**Ile-Pro**

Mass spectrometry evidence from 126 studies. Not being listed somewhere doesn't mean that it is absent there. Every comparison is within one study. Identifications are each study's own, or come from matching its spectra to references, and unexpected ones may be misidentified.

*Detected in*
- feces (Mus musculus): 18 studies
- feces (Homo sapiens): 15 studies
- liver (Mus musculus): 9 studies
- cecal contents (Mus musculus): 4 studies
- colon contents (Mus musculus): 3 studies
- blood serum (Mus musculus): 3 studies
- blood plasma (Mus musculus): 3 studies
- cultured cells (Staphylococcus aureus): 3 studies
- cecal contents (Gallus gallus): 2 studies
- intestinal contents (Mus musculus): 2 studies
- coral fragment (Acropora digitifera): 1 study
- intestinal contents (Acrossocheilus fasciatus): 1 study
- cultured cells (Alexandrium pacificum): 1 study
- skin (Anas platyrhynchos): 1 study
- feces (Andrias davidianus): 1 study
- leaf (Arrhenatherum elatius): 1 study
- fine root (Arrhenatherum elatius): 1 study
- polyp (Aurelia coerulea): 1 study
- polyp (Aurelia coerulea with Bacillus paramycoides): 1 study
- cultured cells (Bacteria): 1 study
- whole larva (Bombyx mori): 1 study
- rectal contents (Bos taurus): 1 study
- rumen fluid (Bos taurus): 1 study
- blood serum (Bos taurus): 1 study
- jejunal contents (Bos taurus): 1 study
- leaf (Bromus erectus): 1 study
- fine root (Bromus erectus): 1 study
- tea infusion (Camellia sinensis): 1 study
- rumen fluid (Capra hircus): 1 study
- antler tip mesenchyme (Cervus nippon): 1 study
- seed (Chenopodium formosanum): 1 study
- seed (Chenopodium quinoa): 1 study
- cultured cells (Chlorella sp.): 1 study
- pistil (Clematis): 1 study
- hindgut (Cyprinus carpio): 1 study
- hindgut (Cyprinus carpio with Aeromonas hydrophila): 1 study
- intestinal contents (Cyprinus carpio): 1 study
- bulbil (Dioscorea polystachya): 1 study
- leaf (Festuca rubra): 1 study
- fine root (Festuca rubra): 1 study
- mycelium (Fusarium oxysporum): 1 study
- leaf (Galium mollugo): 1 study
- cecum (Gallus gallus): 1 study
- leaf (Geranium pratense): 1 study
- fine root (Geranium pratense): 1 study
- cultured cells (Hannaella zeae): 1 study
- HEK293 cells (Homo sapiens): 1 study
- stomach (Homo sapiens): 1 study
- AGS cells (Homo sapiens): 1 study
- blood plasma (Homo sapiens): 1 study
- left atrial appendage (Homo sapiens): 1 study
- kidney (Homo sapiens): 1 study
- gastric cancer cell lines (Homo sapiens): 1 study
- semen (Homo sapiens): 1 study
- mycelium (Kitasatospora aureofaciens): 1 study
- leaf (Knautia arvensis): 1 study
- leaf (Lathyrus pratensis): 1 study
- fine root (Lathyrus pratensis): 1 study
- leaf (Lotus corniculatus): 1 study
- fine root (Lotus corniculatus): 1 study
- flower bud (Malus domestica): 1 study
- leaf (Medicago x varia): 1 study
- fine root (Medicago x varia): 1 study
- cecal contents (Mus musculus with Clostridioides difficile): 1 study
- testis (Mus musculus): 1 study
- tumor-associated macrophages (Mus musculus): 1 study
- feces (Mus musculus with Limosilactobacillus fermentum): 1 study
- skeletal muscle (Mus musculus): 1 study
- brain (Mus musculus): 1 study
- intestine (Mus musculus): 1 study
- CD4+ T cells (Mus musculus): 1 study
- colon (Mus musculus): 1 study
- stomach (Mus musculus): 1 study
- NIH-3T3 cells (Mus musculus): 1 study
- feces (Ovis aries): 1 study
- cultured cells (Pasteurella multocida): 1 study
- leaf (Plantago lanceolata): 1 study
- fine root (Plantago lanceolata): 1 study
- leaf (Plantago media): 1 study
- cultured cells (Proteus mirabilis): 1 study
- leaf (Prunella vulgaris): 1 study
- fine root (Prunella vulgaris): 1 study
- cultured cells (Pseudomonas aeruginosa): 1 study
- leaf (Ranunculus acris): 1 study
- blood serum (Rattus norvegicus): 1 study
- esophagus (Rattus norvegicus): 1 study
- cecal contents (Rattus norvegicus): 1 study
- colon (Rattus norvegicus): 1 study
- feces (Rattus norvegicus): 1 study
- cultured cells (Salmonella enterica): 1 study
- shoot (Secale cereale): 1 study
- midgut (Sesamia inferens): 1 study
- liver (Silurus meridionalis): 1 study
- intestinal contents (Siniperca chuatsi): 1 study
- leaf (Solanum lycopersicum): 1 study
- fruit (Solanum lycopersicum): 1 study
- tuber (Solanum tuberosum): 1 study
- feces (Sus scrofa): 1 study
- longissimus dorsi muscle (Sus scrofa): 1 study
- leaf (Taraxacum officinale): 1 study
- leaf (Trisetum flavescens): 1 study
- fine root (Trisetum flavescens): 1 study
- leaf (Vicia cracca): 1 study
- fine root (Vicia cracca): 1 study
- fermented mung bean sour liquid (microbial community with Vigna radiata): 1 study
- facial skin (microbial community with Mus musculus): 1 study
- fermented vegetable (microbial community with Brassica napus with Allium chrysanthum): 1 study

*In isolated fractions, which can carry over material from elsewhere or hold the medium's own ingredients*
- cell suspension culture, soluble fraction (Arabidopsis thaliana): 1 study
- cultured cells, culture medium (Myxococcus xanthus): 1 study
- cultured cells, culture medium (Rhizopus microsporus): 1 study
- cultured cells, culture medium (Saccharomyces cerevisiae): 1 study
- cultured cells, culture medium (microbial community): 1 study

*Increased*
- LPS+OVA airway inflammation vs PBS control, females — caecal contents of juvenile BALB/c mice — 3.1× (n=5)
- citZ deletion vs none, both in citB transposon mutant — Staphylococcus aureus Newman cells grown 12 h in TSB — 3× (n=6)
- ccpE deletion vs none, both in citB transposon mutant — Staphylococcus aureus Newman cells grown 12 h in TSB — 1.8× (n=6)
- after weaning vs before weaning — rectal feces of Hu sheep lambs — 2.1× (n=13)
- high-fat diet vs control diet — feces of mice — 2.6× (n=3)
- 24 h vs 1 h of fermentation — mung bean sour liquid, a traditionally fermented food — 2.7× (n=6)
- fermentation day 5 vs day 0 — Huang Suan fermented vegetable made from young rapeseed pods and Allium chrysanthum — 7.4× (n=3)
- fermentation day 10 vs day 0 — Huang Suan fermented vegetable made from young rapeseed pods and Allium chrysanthum — 5.9× (n=3)
- fermentation day 15 vs day 0 — Huang Suan fermented vegetable made from young rapeseed pods and Allium chrysanthum — 6.1× (n=3)
- fermentation day 20 vs day 0 — Huang Suan fermented vegetable made from young rapeseed pods and Allium chrysanthum — 6.6× (n=3)
- ccRCC tumour vs adjacent normal kidney — surgically resected human kidney tissue from clear cell renal cell carcinoma patients — 11× (n=11)

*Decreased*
- day 21 vs day 10 of experimental autoimmune myocarditis, vehicle-treated — blood plasma of male BALB/c mice with experimental autoimmune myocarditis — 2.1× (n=6)
- expansion stage (115 days) vs initiation stage (70 days) — bulbils of field-grown Tiegun yam (Dioscorea polystachya) — 4× (n=6)
- azithromycin exposure vs no antibiotic — feces of male C57BL/6J mice — 2× (n=10)
- cefaclor exposure vs no antibiotic — feces of male C57BL/6J mice — 1.7× (n=10)
- 6 h vs 1 h of fermentation — mung bean sour liquid, a traditionally fermented food — 1.5× (n=6)